## Small molecules in human abdominal skeletal muscle from multi-organ donors (positive-mode LC-MS)

Abdominal skeletal muscle was sampled from deceased organ donors grouped as normoglycemic, pre-diabetic or type 2 diabetic. Metabolites were profiled by reversed-phase liquid chromatography–mass spectrometry in positive ion mode. Skeletal muscle is the main site of insulin-stimulated glucose uptake and burns fatty acids, which enter mitochondria as acylcarnitines.

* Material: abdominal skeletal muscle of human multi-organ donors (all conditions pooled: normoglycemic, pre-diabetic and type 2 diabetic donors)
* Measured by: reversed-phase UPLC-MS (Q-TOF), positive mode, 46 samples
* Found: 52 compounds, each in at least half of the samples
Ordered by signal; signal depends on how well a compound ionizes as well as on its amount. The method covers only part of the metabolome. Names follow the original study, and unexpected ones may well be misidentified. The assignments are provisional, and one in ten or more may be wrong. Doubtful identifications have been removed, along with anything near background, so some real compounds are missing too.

CAR 2:0; Creatine; Glutathione; Carnitine; CAR 18:1; CAR 16:0; CAR 4:0; LPC 18:2; CAR 3:0; CAR 18:0; LPC 16:0.
CAR 16:1; CAR 18:2; CAR 14:0; LPC 20:4; CAR 6:0; CAR 14:1; CAR 12:0; Creatinine; Carnosine; CAR 5:0; CAR 5:0;OH.
CAR 20:1; LPC 18:0; LPC P-16:0; CAR 8:0; CAR 18:1;OH; Pantothenic acid; CAR 10:0; LPC 22:5; CAR 20:2; Pyroglutamic acid; LPC 22:6.
CAR 16:1;O; CAR 18:3; Uric acid; CAR 14:2; CAR 16:2; LPC 20:3; Phosphocreatine; LPC 18:3; LPC 20:5; CAR 12:1;OH; CAR 14:0;O.
LPC O-16:0; CAR 16:2;O; CAR 5:1; 3-Hydroxylinoleoylcarnitine; CAR 10:1; LPC 14:0; CAR 22:6; CAR 8:1.

Acetylcarnitine, free carnitine and a long series of acylcarnitines up to 22 carbons make up much of the list, consistent with muscle fatty acid oxidation. Creatine, phosphocreatine and carnosine are well-known muscle energy and buffering compounds. Lysophosphatidylcholines are also present.